Plasma polar metabolites in fumarate hydratase-deficient versus fumarate hydratase-intact human renal cell carcinoma

Fumarate hydratase (FH) converts fumarate to malate in the citric acid cycle. When it is lost, usually through an inherited mutation, fumarate builds up and can react with thiols such as cysteine, a process called succination, and such patients develop an aggressive kidney cancer. Plasma from patients with FH-deficient renal cell carcinoma was compared with plasma from patients with other renal cell carcinomas (clear cell, papillary and translocation types) whose tumours retain FH.

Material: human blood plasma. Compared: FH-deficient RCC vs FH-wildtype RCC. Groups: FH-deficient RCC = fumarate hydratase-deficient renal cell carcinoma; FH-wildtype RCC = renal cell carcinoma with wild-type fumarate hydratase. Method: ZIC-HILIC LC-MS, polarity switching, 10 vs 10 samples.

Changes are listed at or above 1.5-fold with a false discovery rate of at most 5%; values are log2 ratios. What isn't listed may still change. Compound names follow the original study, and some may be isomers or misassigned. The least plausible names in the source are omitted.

Of 128 compounds tested, 2 were higher and none lower in “FH-deficient RCC” than in “FH-wildtype RCC”.

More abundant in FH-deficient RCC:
S-Cysteinosuccinic acid: +4.6, 10/10 agree; Creatine riboside: +2.8, 10/10 agree.

S-cysteinosuccinic acid, the adduct formed when fumarate reacts with cysteine, is strongly raised (about 23-fold), consistent with fumarate build-up in the tumour. Creatine riboside also rises. The comparison group is a mixture of renal cancer subtypes rather than a single type.